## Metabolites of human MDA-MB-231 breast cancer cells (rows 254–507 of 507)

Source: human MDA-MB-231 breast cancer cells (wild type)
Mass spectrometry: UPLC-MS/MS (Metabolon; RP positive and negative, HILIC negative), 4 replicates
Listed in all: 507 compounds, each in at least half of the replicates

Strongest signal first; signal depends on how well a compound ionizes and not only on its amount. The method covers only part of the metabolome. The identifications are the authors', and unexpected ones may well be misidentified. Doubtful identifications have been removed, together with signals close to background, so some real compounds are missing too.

254. SM 35:1;O2
255. CDP-ethanolamine
256. 4-Guanidinobutanoic acid
257. LPE P-18:1 (tentative)
258. Glycerol 3-phosphate
259. UDP-galactose
260. FA 14:1
261. FA 17:1
262. GMP
263. SM 43:1;O2 (tentative)
264. N-Acetylthreonine
265. Ribose 1-phosphate
266. 3-Ureidopropionic acid
267. Carnosine
268. Ribitol
269. Pro-Gly
270. 3-Methyl-2-oxovaleric acid
271. PI 16:0_20:4 (tentative)
272. N1-Acetylspermidine or N8-Acetylspermidine
273. LPI 18:0
274. CAR 14:1 (tentative)
275. CAR 20:4
276. Palmitoylethanolamide
277. FA 22:3 (tentative)
278. PC P-16:0/20:4 (tentative)
279. 3-Hydroxybutyrylcarnitine
280. FA 22:5
281. 2-Hydroxystearic acid
282. Glycerophosphoserine (tentative)
283. DG 18:0_22:6 (tentative)
284. Kynurenine
285. Xylulose 5-phosphate
286. Erythritol
287. CAR 17:0 (tentative)
288. 2-Aminoadipic acid
289. Thymidine
290. 2-Hydroxy-3-methylbutyric acid
291. N-Acetylglucosaminylasparagine
292. Putrescine
293. HexCer 18:1;O2/23:1 or HexCer 17:1;O2/24:1 (tentative)
294. Methylmalonic acid
295. Ketoleucine
296. Oleoyl ethanolamide
297. SM 32:2;O2 (tentative)
298. FA 22:2
299. 1-Pyrroline-5-carboxylic acid
300. HexCer 18:1;O2/20:0 (tentative)
301. Adipic acid
302. HexCer 18:1;O2/22:1 (tentative); found in 3 of 4
303. 3-Methyl-2-oxobutanoic acid
304. Arabitol or Xylitol
305. Glutaric acid
306. Prostaglandin E2
307. DG 16:0_16:0 (tentative)
308. CAR 20:1 (tentative)
309. Acetylglycine
310. Imidazoleacetic acid
311. NMN
312. LPC 18:2
313. UDP
314. N-Acetylglucosamine 1-phosphate
315. Methyl phosphate
316. N-Formylmethionine
317. 3-Hydroxystearic acid
318. 3-Dehydrosphinganine
319. DG 16:0_22:6 (tentative)
320. N-Acetylasparagine
321. Methylsuccinic acid
322. Adenylosuccinic acid
323. PG 18:1_18:1
324. LPG 18:1 (tentative)
325. FA 22:4; found in 3 of 4
326. N-Acetylglucosamine or N-Acetylgalactosamine
327. Dimethylglycine
328. N-Oleoyl taurine
329. 4-Acetamidobutanoic acid
330. Glucose
331. Aconitic acid
332. SM 33:2;O2 (tentative)
333. DG 14:0_16:0
334. Ribulose 5-phosphate
335. 3-Hydroxyisovaleric acid
336. SM 18:2;O2/23:1 (tentative)
337. Nonadecanoic acid
338. 17-Methylstearic acid
339. Sarcosine; found in 3 of 4
340. CAR 12:0
341. CAR 20:2 (tentative)
342. Pseudouridine
343. Glucose 6-phosphate
344. FA 20:3
345. dTMP
346. 5-Methylcytidine
347. Arabonic acid or Xylonic acid
348. 2-Hydroxyadipic acid
349. LPE 18:0 (tentative)
350. Sulfate (tentative)
351. NADH
352. SM 38:2;O2 (tentative)
353. Glucuronic acid
354. N-Stearoyltaurine
355. PC P-16:0/18:2 (tentative); found in 2 of 4
356. S-Methylglutathione
357. N-Monomethylarginine
358. Homoarginine
359. Inositol 1-phosphate
360. CAR 22:5 (tentative)
361. 1-Methyladenosine
362. Carboxyethyl-GABA
363. Benzoic acid
364. gamma-Glu-Ile (tentative)
365. 3-Hydroxyhexadecanoic acid
366. FA 18:3
367. DG 30:1 (tentative)
368. Galactitol
369. 2'-O-Methylcytidine
370. Cysteine-glutathione disulfide
371. 3-Hydroxydodecanoic acid
372. Cer 18:1;O2/16:0;OH
373. N-Acetylhistidine
374. Oleoyl-CoA
375. Nicotinamide riboside
376. Fructose
377. SM 40:3;O2 (tentative)
378. 7-Methylguanine
379. PI 18:1_18:2 (tentative)
380. N-Acetylcadaverine
381. CAR 16:0;OH
382. Thymine
383. DG 32:1 (tentative)
384. LPI 18:1 (tentative)
385. LPC 16:0 (tentative)
386. Pantetheine
387. FAD
388. DG 34:3 (tentative)
389. alpha-Tocopherol
390. SPB 16:1;O2 (tentative)
391. FA 12:1
392. 3-Hydroxyisobutyric acid
393. 1-Methylimidazoleacetic acid
394. UTP
395. LPG 18:0
396. FA 24:6
397. CAR 18:3 (tentative)
398. Ribulonic acid or Xylulonic acid (tentative)
399. Tiglylcarnitine
400. Formiminoglutamic acid
401. EPA
402. Deoxyguanosine
403. LPG 16:0 (tentative)
404. PE 16:0_18:0 (tentative)
405. Hexose diphosphate
406. PG 16:0_16:0
407. 3-Aminoisobutyric acid
408. CDP
409. Ribose
410. CAR 20:0 (tentative)
411. 4-Hydroxyglutamic acid
412. 2-Hydroxybutyric acid or 2-Hydroxyisobutyric acid
413. ADP-ribose
414. Deoxyinosine
415. Uric acid
416. Pyridoxamine 5'-phosphate
417. dTDP
418. 3-Methylcytidine
419. LPS 18:1
420. Homocysteine
421. 7-Dehydrocholesterol
422. 5-Methyluridine
423. N-Acetylmethionine sulfoxide
424. Retinol
425. CAR 6:0
426. Succinyladenosine
427. LPE 20:4 (tentative)
428. Pyridoxal 5'-phosphate
429. PE 16:0_16:0 (tentative)
430. PI 16:0_16:0 (tentative)
431. CAR 22:4 (tentative)
432. 3-Methylglutaconic acid
433. 7-Hydroxycholesterol
434. ADP; found in 3 of 4
435. 3-Methylhistidine
436. N2,N2-Dimethylguanosine
437. LPI 20:4 (tentative)
438. N-Palmitoyltaurine
439. N6-Carbamoylthreonyladenosine
440. N-Acetyltaurine
441. gamma-Glu-Leu
442. 5-Methyltetrahydrofolic acid
443. N-Acetylarginine
444. Galactonic acid; found in 3 of 4
445. LPS 16:0 (tentative)
446. Palmitoleoyl ethanolamide (tentative)
447. Gly-Val
448. Anandamide
449. Bilirubin
450. Succinylcarnitine
451. N6-Acetyllysine
452. 3-Hydroxyoctanoic acid
453. N-Acetylvaline
454. 6-Oxopiperidine-2-carboxylic acid
455. LPI 16:0
456. Cholest-4-en-3-one
457. Indolelactic acid
458. CAR 24:0 (tentative)
459. 2-Hydroxyisocaproic acid
460. CAR 8:0
461. LPG 18:2 (tentative); found in 3 of 4
462. CAR 22:1 (tentative)
463. Riboflavin
464. S-Methylcysteine; found in 3 of 4
465. 2-Hydroxy-3-methylpentanoic acid
466. Phenyllactic acid
467. CTP
468. gamma-Glu-Phe
469. dAMP
470. 3-Hydroxyhexanoic acid
471. Xanthosine
472. N-Acetylphenylalanine
473. Cysteic acid
474. 3-Methoxytyrosine
475. Prostaglandin F2alpha
476. GDP-fucose
477. Propionyl-CoA
478. Ile-Gly
479. N-Acetylleucine
480. Thiamine pyrophosphate
481. 3-Hydroxybutyric acid; found in 2 of 4
482. gamma-Glu-Met
483. N-Glycolylneuraminic acid
484. Sedoheptulose; found in 2 of 4
485. Gly-Leu
486. Linoleoyl ethanolamide
487. Palmitoylcholine
488. N-Palmitoylglycine
489. dADP
490. CAR 6:0;DC
491. CAR 3:0;DC
492. Pantetheine 4'-phosphate
493. CAR 22:0 (tentative)
494. FMN
495. Myristoyl-CoA
496. 2'-O-Methyluridine
497. Homocitrulline; found in 3 of 4
498. 5-Hydroxyindoleacetic acid
499. 2-Oxoarginine (tentative)
500. 3'-AMP
501. 4-Hydroxynonenal glutathione
502. Dihydroorotic acid; found in 3 of 4
503. gamma-Glu-Tyr
504. Deoxyadenosine; found in 3 of 4
505. N-Acetylisoleucine; found in 2 of 4
506. Acetyl-CoA; found in 3 of 4
507. 4-Hydroxyphenylpyruvic acid; found in 2 of 4